TG 16:1_18:1_18:1

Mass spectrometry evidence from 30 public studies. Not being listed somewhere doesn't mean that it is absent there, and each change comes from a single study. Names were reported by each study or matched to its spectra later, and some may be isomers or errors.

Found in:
- liver (Mus musculus) [3 studies]
- embryo (Anopheles gambiae) [1 study]
- coelomic fluid (Azumapecten farreri) [1 study]
- BmN cells (Bombyx mori) [1 study]
- CHO-K1 GS cells (Cricetulus griseus) [1 study]
- whole adult (Drosophila melanogaster) [1 study]
- blood serum (Gallus gallus) [1 study]
- HCT116 cells (Homo sapiens) [1 study]
- HEC-1-B cells (Homo sapiens) [1 study]
- HepG2 cells (Homo sapiens) [1 study]
- PANC-1 cells (Homo sapiens) [1 study]
- SW1990 cells (Homo sapiens) [1 study]
- skin wound (Mus musculus) [1 study]
- blood plasma (Mus musculus) [1 study]
- skin (Mus musculus) [1 study]
- colon (Mus musculus) [1 study]
- C2C12 cells (Mus musculus) [1 study]
- renal proximal tubule cells (Mus musculus) [1 study]
- brain (Mus musculus) [1 study]
- retina (Mus musculus) [1 study]
- cultured cells (Mycobacterium smegmatis) [1 study]
- cultured cells (Mycolicibacterium smegmatis) [1 study]
- skeletal muscle satellite cells (Ovis aries) [1 study]
- cultured cells (Saccharomyces cerevisiae) [1 study]
- backfat (Sus scrofa) [1 study]
- abdominal subcutaneous adipose tissue (Sus scrofa) [1 study]
- perivascular adipose tissue (Sus scrofa) [1 study]
- bone marrow adipose tissue (Sus scrofa) [1 study]
- mesenteric adipose tissue (Sus scrofa) [1 study]
- epicardial adipose tissue (Sus scrofa) [1 study]
- omental adipose tissue (Sus scrofa) [1 study]
- subcutaneous adipose tissue (Sus scrofa) [1 study]
- intermuscular adipose tissue (Sus scrofa) [1 study]
- mammary adipose tissue (Sus scrofa) [1 study]
- pericardial adipose tissue (Sus scrofa) [1 study]
- perirenal adipose tissue (Sus scrofa) [1 study]
- retroperitoneal adipose tissue (Sus scrofa) [1 study]
- spleen-associated adipose tissue (Sus scrofa) [1 study]
- liver (Sus scrofa) [1 study]
- larva (Tenebrio molitor) [1 study]

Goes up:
- HSV-1 infection (18 h) vs mock — GM-CSF bone marrow-derived dendritic cells from C57BL/6J mice — 2x (n=5)
- palmitate (0.25 mM, 24 h) vs untreated — human HepG2 hepatoma cells — 1.8x (n=3)

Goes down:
- maternal AgTL2 knockdown vs dsGFP control, embryos at 22-24 h after laying — embryos laid by blood-fed Anopheles gambiae females — 2.4x (n=3)
- maternal AgTL2 knockdown vs dsGFP control, embryos at 36-38 h after laying — embryos laid by blood-fed Anopheles gambiae females — 6.5x (n=3)
- JTC801 (3.5 µM, 12 h) vs untreated — human SW1990 pancreatic cancer cells — 2.5x (n=6)